S-Sulfocysteine

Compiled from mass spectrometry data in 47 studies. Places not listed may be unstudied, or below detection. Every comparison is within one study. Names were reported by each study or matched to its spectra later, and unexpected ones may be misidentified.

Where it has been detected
  blood plasma (Homo sapiens) — 14 studies
  blood serum (Mus musculus) — 7 studies
  blood serum (Homo sapiens) — 6 studies
  urine (Homo sapiens) — 5 studies
  feces (Homo sapiens) — 3 studies
  cecal contents (Mus musculus) — 2 studies
  blood plasma (Mus musculus) — 2 studies
  feces (Felis catus) — 1 study
  colostrum (Homo sapiens) — 1 study
  skin (Homo sapiens) — 1 study
  patient-derived xenograft tumor (Homo sapiens with Mus musculus) — 1 study
  meconium (Homo sapiens) — 1 study
  kidney (Mus musculus) — 1 study
  liver (Mus musculus) — 1 study
  prostate (Mus musculus) — 1 study
  placenta (Mus musculus) — 1 study
  fetal serum (Mus musculus) — 1 study
  striatum (Mus musculus) — 1 study
  heart (Mus musculus) — 1 study
  feces (Mus musculus) — 1 study
  cecal content (Rattus norvegicus) — 1 study
  blood serum (Rattus norvegicus) — 1 study
  blood serum (Sus scrofa) — 1 study

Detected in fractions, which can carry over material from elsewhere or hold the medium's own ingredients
  HCE-T cells, culture medium (Homo sapiens) — 1 study
  MSIE cells, culture medium (Mus musculus) — 1 study

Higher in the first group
  acute GVHD onset vs no GVHD (day 90), allogeneic stem cell transplant recipients — human EDTA blood plasma from adults in HLA-identical sibling stem cell transplant pairs — 1.5x (n=26)
  COVID-19 vs healthy, in women — blood serum from adult women — 3.2x (n=10)
  COVID-19 vs healthy, in men — blood serum from adult men — 2.8x (n=10)
  antibiotic treatment vs untreated — feces of female C57BL/6J mice — 9.2x (n=8)
  Hi-MYC vs wild type, both on control diet — dorsolateral prostate lobes of 24-week-old FVB mice — 5.3x (n=6)
  Hi-MYC vs wild type, both on high-fat diet — dorsolateral prostate lobes of 24-week-old FVB mice — 6.2x (n=6)

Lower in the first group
  calorie restriction in two meals (fasted overnight) vs ad libitum feeding (not fasted) — blood serum of 87-week-old female C57BL/6J mice — 1.6x (n=8)
  ERRα knockout vs wild type — hearts of 15-week-old male FVB mice — 1.6x (n=8)
  acute wound edge day 7 vs unwounded skin — skin biopsies from the lower leg of older human adults — 3.3x (n=13)
  chronic venous ulcer edge vs unwounded skin — skin biopsies from the lower leg of older human adults — 2.1x (n=9)